**Mouse brain metabolite changes 3 days after Coxsackievirus A6 infection, negative-ion LC-MS**

ICR mice were infected with Coxsackievirus A6, an enterovirus behind hand, foot and mouth disease that can cause neurological complications. Whole brains collected 3 days after infection were compared with brains from uninfected mice. Both sets were analysed by untargeted LC-MS in negative ion mode.

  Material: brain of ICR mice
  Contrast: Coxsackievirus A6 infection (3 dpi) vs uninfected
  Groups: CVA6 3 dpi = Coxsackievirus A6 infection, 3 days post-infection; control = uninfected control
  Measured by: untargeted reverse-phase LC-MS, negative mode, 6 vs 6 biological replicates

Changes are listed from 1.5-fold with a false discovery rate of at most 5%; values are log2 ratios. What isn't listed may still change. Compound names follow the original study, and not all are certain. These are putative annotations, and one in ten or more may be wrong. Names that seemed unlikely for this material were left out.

Of 37 compounds tested, 1 was higher and 6 lower in “CVA6 3 dpi” than in “control”.

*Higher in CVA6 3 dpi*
Name	Log2 ratio	q
Allantoin	+1.0	0.01

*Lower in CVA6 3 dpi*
Name	Log2 ratio	q
Homocarnosine	-1.5	0.02
Pyrophosphate	-1.1	0.04
Serine	-0.9	0.008
2-Phosphoglyceric acid or 3-Phosphoglyceric acid	-0.9	0.02
Aspartic acid	-0.8	0.006
myo-Inositol	-0.7	0.008

Allantoin rises; in rodents it is the end product of purine oxidation. Homocarnosine, serine, aspartate, myo-inositol and phosphoglycerate are lower in infected brain.